## N-Carbamoylglutamic acid

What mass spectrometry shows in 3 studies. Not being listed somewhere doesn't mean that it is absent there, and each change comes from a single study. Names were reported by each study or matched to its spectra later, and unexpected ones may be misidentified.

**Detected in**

urine (Homo sapiens); 1 study
feces (Homo sapiens); 1 study
brain (Mus musculus); 1 study

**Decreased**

postnatal day 56 vs postnatal day 21, vehicle-treated — mid-brain segment including basal ganglia of C57BL/6 mice — 1.6x (n=6)